Title: FA 12:2

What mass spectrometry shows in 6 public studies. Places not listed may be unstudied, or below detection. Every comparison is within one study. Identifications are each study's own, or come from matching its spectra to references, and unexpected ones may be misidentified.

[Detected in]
blood plasma (Homo sapiens) — 4 studies
skeletal muscle (Mus musculus) — 1 study
blood serum (Mus musculus) — 1 study
visceral white adipose tissue (Mus musculus) — 1 study
blood serum (Rattus norvegicus) — 1 study